PC 30:2

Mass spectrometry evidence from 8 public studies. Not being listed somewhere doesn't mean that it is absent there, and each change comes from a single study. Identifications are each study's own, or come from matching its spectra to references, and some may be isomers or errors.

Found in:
- cultured cells (Saccharomyces cerevisiae); 2 studies
- wing (Bombyx mori); 1 study
- foreskin fibroblasts (Homo sapiens); 1 study
- neuroblastoma PDX-derived organoid cells (Homo sapiens); 1 study
- esophageal squamous cell carcinoma cells (Homo sapiens); 1 study
- blood plasma (Macaca fascicularis with Plasmodium knowlesi); 1 study
- bone marrow plasma (Macaca fascicularis with Plasmodium knowlesi); 1 study
- blood plasma (Macaca mulatta with Plasmodium knowlesi); 1 study

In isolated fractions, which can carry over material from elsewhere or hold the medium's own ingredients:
- bone marrow, blood plasma (Macaca mulatta with Plasmodium knowlesi); 1 study

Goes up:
- wings of Bombyx mori pupae at stage P3; ApoD2 knockout vs wild type: 2.9× (n=4)